# Xylulose

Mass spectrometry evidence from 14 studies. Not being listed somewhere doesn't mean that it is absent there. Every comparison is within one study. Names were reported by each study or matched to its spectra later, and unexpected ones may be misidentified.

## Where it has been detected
feces (Homo sapiens) — 3 studies
blood plasma (Homo sapiens) — 2 studies
feces (Mus musculus) — 2 studies
blood plasma (Equus caballus) — 1 study
urine (Homo sapiens) — 1 study
hepatocellular carcinoma (Mus musculus) — 1 study
blood serum (Mus musculus) — 1 study
liver (Mus musculus) — 1 study
leaf (Nicotiana tabacum) — 1 study
grassland soil (microbial community) — 1 study

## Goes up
human blood plasma | COVID-19 convalescents with faded antibodies vs healthy | 2.4× (n=30)
human feces | inflammatory bowel disease vs healthy controls | 1.8× (n=43)
topsoil (0–10 cm) from field plots of a grassland plant-exclusion experiment | bare (plant exclusion) vs vegetated grassland | 2× (n=7)